# Metabolites annotated in human seminal plasma by negative-mode reverse-phase LC-MS

Seminal plasma, the fluid part of semen, was taken from men with oligoasthenospermia (low sperm count and poor motility) and from healthy controls. It was profiled by untargeted liquid chromatography–mass spectrometry in negative ion mode. The list pools all men and gives the compounds annotated in the fluid, without amounts.

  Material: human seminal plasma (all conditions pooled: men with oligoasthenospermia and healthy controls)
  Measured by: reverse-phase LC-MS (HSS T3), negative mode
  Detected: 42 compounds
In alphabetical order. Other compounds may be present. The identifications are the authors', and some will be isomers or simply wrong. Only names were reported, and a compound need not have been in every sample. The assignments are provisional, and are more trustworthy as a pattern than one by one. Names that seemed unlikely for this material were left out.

  4-Pyridoxic acid
  5-Acetylamino-6-formylamino-3-methyluracil
  Adenosine
  Arachidonic acid
  Aspartic acid
  Cholesterol sulfate
  Cytidine
  Deoxycytidine
  Dihomo-gamma-linolenic acid
  Dihydrouracil
  Glucuronic acid
  Glutamic acid
  Glutamine
  Hippuric acid
  Histidine
  Hypoxanthine
  Isoleucine
  Kynurenic acid
  Lauric acid
  Linolenic acid
  Myristic acid
  N-Acetylglucosamine or N-Acetylgalactosamine
  N-Acetylglutamic acid
  N-Acetylneuraminic acid
  Nicotinic acid
  Palmitic acid
  Palmitoleic acid
  PE 16:0_18:1
  PE P-16:0_20:4
  PE P-18:0_20:4
  Pentadecanoic acid
  Phenol sulfate
  Phenylacetylglutamine
  Prostaglandin E1
  Prostaglandin E2
  Serine
  Taurine
  Threonine
  Tyrosine
  Uric acid
  Uridine
  Xanthine

Prostaglandins E1 and E2 were annotated, as were their fatty acid precursors arachidonic and dihomo-gamma-linolenic acid; semen is a classic source of prostaglandins. Purine breakdown products (hypoxanthine, xanthine, uric acid) and several free fatty acids also appear. Some entries, such as hippuric acid, phenol sulfate and a caffeine-derived uracil, are diet- or gut-derived compounds that reach body fluids through the blood.